== Metabolites annotated in adult male Drosophila melanogaster muscle by positive-mode HILIC LC-MS ==

Male w1118 fruit flies aged 3 or 30 days were fasted for 6 hours and then given 13C-labelled glucose for up to 24 hours. Muscle tissue was then dissected, pooled across flies and analysed. Metabolites were annotated from MS/MS spectra, and no amounts are given.

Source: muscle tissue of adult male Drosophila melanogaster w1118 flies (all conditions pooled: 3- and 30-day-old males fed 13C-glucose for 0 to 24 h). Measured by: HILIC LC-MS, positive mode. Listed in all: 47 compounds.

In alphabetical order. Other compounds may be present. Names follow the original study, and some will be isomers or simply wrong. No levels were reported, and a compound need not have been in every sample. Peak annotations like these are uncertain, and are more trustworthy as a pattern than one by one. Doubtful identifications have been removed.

  2-Aminobutyric acid
  3-Phosphoglyceric acid
  5'-Methylthioadenosine
  Adenine
  Adenosine
  Alanine
  AMP
  Arginine
  Aspartic acid
  Betaine
  CAR 16:0
  CAR 2:0
  Carnitine
  CDP-choline
  Coenzyme A
  Cytidine
  dAMP
  DOPA
  FAD
  Fructose
  GABA
  Glutamic acid
  Glutamine
  Glycerol 3-phosphate
  Glycerophosphoinositol
  Guanosine
  Histamine
  Hypoxanthine
  Inosine
  Kynurenic acid
  Leucine
  Methionine
  Methionine sulfoxide
  N6,N6,N6-Trimethyllysine
  N6-Acetyllysine
  NAD+
  Nicotinic acid
  Pantothenic acid
  Phenylalanine
  Proline
  Pyroglutamic acid
  Riboflavin
  Taurine
  Trehalose 6-phosphate
  UDP
  UDP-N-acetylglucosamine
  Uridine

Carnitine, acetylcarnitine and palmitoylcarnitine are annotated, linking to fatty acid transport into mitochondria, together with coenzyme A, FAD and NAD+. Histamine, GABA and DOPA are also listed; they may come from nerves or cuticle attached to the dissected muscle.